## TG 16:1_18:1_22:6

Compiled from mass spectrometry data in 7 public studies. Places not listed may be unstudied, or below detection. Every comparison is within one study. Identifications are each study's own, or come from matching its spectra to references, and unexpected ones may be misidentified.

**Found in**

- cultured cells (Emiliania huxleyi) | 1 study
- cultured cells (Emiliania huxleyi with Emiliania huxleyi virus) | 1 study
- blood plasma (Mus musculus) | 1 study
- colon (Mus musculus) | 1 study
- hepatocytes (Mus musculus) | 1 study
- liver (Mus musculus) | 1 study
- liver (Sus scrofa) | 1 study

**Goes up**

- GM-CSF bone marrow-derived dendritic cells from C57BL/6J mice; HSV-1 infection (18 h) vs mock: 3.2× (n=5)